## Time course of positive-mode metabolites in Mesotaenium endlicherianum under UV-B and control light

Cells of the zygnematophyte alga Mesotaenium endlicherianum, grown on solid medium, were exposed to UV-B peaking at 311 nm for 3 h. They were sampled from the start of exposure up to 6 h, in parallel with cells under visible light only. Because UV-B was switched off after 3 h, the 4-6 h UV-B samples reflect recovery after exposure. Freeze-dried cells were extracted in aqueous methanol and profiled by reversed-phase LC-QTOF.

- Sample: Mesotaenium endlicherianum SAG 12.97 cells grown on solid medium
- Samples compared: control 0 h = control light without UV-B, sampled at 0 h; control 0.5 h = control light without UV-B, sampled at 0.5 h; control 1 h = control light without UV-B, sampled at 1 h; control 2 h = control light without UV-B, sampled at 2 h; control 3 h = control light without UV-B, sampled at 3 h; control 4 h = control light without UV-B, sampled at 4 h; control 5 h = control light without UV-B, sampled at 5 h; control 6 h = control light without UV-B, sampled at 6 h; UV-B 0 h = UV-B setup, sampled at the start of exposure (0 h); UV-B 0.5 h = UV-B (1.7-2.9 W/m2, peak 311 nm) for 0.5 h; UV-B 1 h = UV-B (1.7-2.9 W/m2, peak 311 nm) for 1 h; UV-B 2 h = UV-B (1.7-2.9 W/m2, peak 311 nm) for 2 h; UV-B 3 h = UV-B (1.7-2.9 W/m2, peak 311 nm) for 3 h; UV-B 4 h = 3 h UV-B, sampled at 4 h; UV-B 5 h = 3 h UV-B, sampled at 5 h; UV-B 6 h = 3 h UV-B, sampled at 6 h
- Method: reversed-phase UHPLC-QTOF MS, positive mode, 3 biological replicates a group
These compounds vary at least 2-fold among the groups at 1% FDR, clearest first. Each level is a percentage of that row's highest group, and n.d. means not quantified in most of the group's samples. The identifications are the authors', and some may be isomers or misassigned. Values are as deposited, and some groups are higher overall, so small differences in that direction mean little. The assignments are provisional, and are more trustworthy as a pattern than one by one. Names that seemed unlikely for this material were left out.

| metabolite | control 0 h | control 0.5 h | control 1 h | control 2 h | control 3 h | control 4 h | control 5 h | control 6 h | UV-B 0 h | UV-B 0.5 h | UV-B 1 h | UV-B 2 h | UV-B 3 h | UV-B 4 h | UV-B 5 h | UV-B 6 h |
| --- | --- | --- | --- | --- | --- | --- | --- | --- | --- | --- | --- | --- | --- | --- | --- | --- |
| Leucine | 17 | 16 | 13 | 13 | 26 | 20 | 20 | 16 | 14 | 55 | 96 | 90 | 92 | 100 | 99 | 97 |
| Uracil | 20 | 17 | 25 | 15 | 25 | 28 | 28 | 31 | 14 | 17 | 23 | 37 | 56 | 74 | 100 | 99 |
| Tryptophan | 13 | 14 | 19 | 19 | 42 | 32 | 27 | 26 | 10 | 36 | 77 | 67 | 81 | 96 | 100 | 94 |
| Valine | 14 | 13 | 16 | 15 | 26 | 25 | 24 | 23 | 9 | 25 | 62 | 65 | 60 | 83 | 81 | 100 |
| 5'-Methylthioadenosine | 34 | 32 | 33 | 34 | 40 | 31 | 35 | 32 | 29 | 56 | 99 | 86 | 98 | 100 | 93 | 98 |
| UDP | 56 | 55 | 31 | 43 | 29 | 22 | 28 | 19 | 57 | 72 | 100 | 91 | 56 | 46 | 27 | 16 |
| Proline | 35 | 41 | 39 | 42 | 46 | 42 | 42 | 39 | 35 | 52 | 85 | 98 | 95 | 100 | 88 | 86 |
| Serine | 100 | 67 | 40 | 56 | 41 | 51 | 54 | 50 | 97 | 78 | 48 | 71 | 37 | 22 | 17 | 16 |
| Phenylalanine | 39 | 38 | 37 | 34 | 46 | 35 | 39 | 31 | 33 | 64 | 90 | 87 | 83 | 100 | 96 | 98 |
| Glycerophosphocholine | 50 | 40 | 32 | 31 | 23 | 29 | 24 | 27 | 50 | 65 | 69 | 94 | 100 | 100 | 69 | 66 |
| Guanosine | 47 | 33 | 31 | 42 | 36 | 41 | 34 | 36 | 48 | 46 | 91 | 100 | 92 | 88 | 84 | 90 |
| S-Adenosylhomocysteine | 53 | 53 | 60 | 72 | 94 | 93 | 100 | 93 | 43 | 42 | 39 | 43 | 47 | 53 | 48 | 53 |
| Arginine | 37 | 40 | 45 | 56 | 68 | 77 | 96 | 100 | 33 | 39 | 45 | 60 | 50 | 54 | 60 | 50 |
| Threonine | 63 | 62 | 55 | 62 | 53 | 56 | 61 | 54 | 63 | 89 | 100 | 88 | 72 | 66 | 52 | 50 |
| Choline | 47 | 41 | 58 | 43 | 47 | 40 | 31 | 41 | 47 | 44 | 45 | 54 | 54 | 49 | 90 | 100 |

Leucine, valine, tryptophan, phenylalanine and 5'-methylthioadenosine climb within 0.5-1 h of UV-B onset and stay high through 6 h, while serine falls steadily in the later UV-B samples. UDP peaks at 1 h of UV-B and then declines. Arginine and S-adenosylhomocysteine rise over the day in the control series too, so part of their pattern is independent of UV-B.